== Polar metabolites and lipids of human Ect1/E6E7 ectocervical cells (positive-ion HILIC) ==

Ect1/E6E7 cells are human ectocervical epithelial cells immortalized with the HPV16 E6 and E7 oncogenes and serve as a non-cancerous cervical model. They were grown for 48 h in a transwell system without bacteria, then extracted with methanol-water for untargeted LC-MS in positive-ion mode.

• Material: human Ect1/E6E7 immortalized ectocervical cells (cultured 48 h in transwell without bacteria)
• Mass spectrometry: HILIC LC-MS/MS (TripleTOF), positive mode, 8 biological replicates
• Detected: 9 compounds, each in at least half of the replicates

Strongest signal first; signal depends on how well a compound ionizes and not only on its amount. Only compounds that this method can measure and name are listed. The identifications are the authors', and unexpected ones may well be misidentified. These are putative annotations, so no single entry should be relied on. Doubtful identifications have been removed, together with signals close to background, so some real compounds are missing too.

rank	metabolite
1	LPE 18:1
2	PC 16:0_16:0
3	AMP
4	PE 18:0_18:2
5	PC 14:0_14:0
6	Cysteine-glutathione disulfide
7	LPS 18:1
8	Betaine
9	UDP-N-acetylglucosamine

Membrane glycerophospholipids such as phosphatidylcholines, phosphatidylethanolamine and lysophospholipids make up much of this short list, alongside AMP and betaine. Few compounds were confidently annotated in this mode, so absence from the list says little.